**Stearidonic acid**

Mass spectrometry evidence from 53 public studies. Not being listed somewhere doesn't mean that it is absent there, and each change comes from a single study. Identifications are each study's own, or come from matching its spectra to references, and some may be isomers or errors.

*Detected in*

- blood plasma (Homo sapiens)	15 studies
- blood serum (Mus musculus)	8 studies
- blood serum (Homo sapiens)	7 studies
- feces (Homo sapiens)	2 studies
- breast milk (Homo sapiens)	2 studies
- cecal contents (Mus musculus)	2 studies
- gastrocnemius muscle (Mus musculus)	2 studies
- blood plasma (Mus musculus)	2 studies
- liver (Mus musculus)	2 studies
- quadriceps muscle (Mus musculus)	2 studies
- cultured cells (Coscinodiscus granii)	1 study
- cultured cells (Coscinodiscus granii with Lagenisma coscinodisci)	1 study
- liver (Eleutheronema tetradactylum)	1 study
- feces (Felis catus)	1 study
- colostrum (Homo sapiens)	1 study
- colon (Homo sapiens)	1 study
- pancreas (Homo sapiens)	1 study
- ISE6 cells (Ixodes scapularis)	1 study
- ISE6 cells (Ixodes scapularis with Anaplasma phagocytophilum)	1 study
- ISE6 cells (Ixodes scapularis with Borrelia burgdorferi)	1 study
- ISE6 cells (Ixodes scapularis with Rickettsia buchneri)	1 study
- MSIE cells (Mus musculus)	1 study
- lung (Mus musculus)	1 study
- epididymal white adipose tissue (Mus musculus)	1 study
- visceral white adipose tissue (Mus musculus)	1 study
- placenta (Mus musculus)	1 study
- fetal serum (Mus musculus)	1 study
- heart (Mus musculus)	1 study
- feces (Mus musculus)	1 study
- intestine (Seriola dumerili)	1 study
- blood serum (Sus scrofa)	1 study
- cultured cells (Tetraselmis chuii)	1 study
- leaf (Undaria pinnatifida)	1 study

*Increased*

- blood serum of 87-week-old female C57BL/6J mice; calorie restriction (fasted overnight) vs ad libitum feeding (not fasted): 3.3x (n=8)
- blood serum of 87-week-old female C57BL/6J mice; calorie restriction in two meals (fasted overnight) vs ad libitum feeding (not fasted): 2x (n=8)
- blood serum of 87-week-old female C57BL/6J mice; 4 h time-restricted feeding (fasted overnight) vs ad libitum feeding (not fasted): 1.8x (n=7)
- blood serum of 87-week-old female C57BL/6J mice; 8 h time-restricted feeding (fasted overnight) vs ad libitum feeding (not fasted): 2.1x (n=7)
- feces of pet cats; alimentary small cell lymphoma vs healthy: 6.9x (n=11)
- feces of female C57BL/6J mice; antibiotic treatment vs untreated: 1.8x (n=8)

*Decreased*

- blood serum of 7-week-old female C57BL/6 mice; Charles River (hyperparasitemia-susceptible) vs Jackson (resistant) vendor mice: 2x (n=6)
- hearts of 15-week-old male FVB mice; ErbB2 knock-in plus ERRα knockout vs ErbB2 knock-in alone: 1.6x (n=8)
- liver of adult male C57BL/6J mice; high-fat diet vs standard diet, NQO1 transgenic: 3x (n=5)
- liver of C57BL/6 mice; postnatal day 56 vs postnatal day 21, vehicle-treated: 1.8x (n=6)
- pancreatic tissue from patients with pancreatic ductal adenocarcinoma; PDAC tumor vs non-tumor pancreatic tissue: 2.5x (n=33)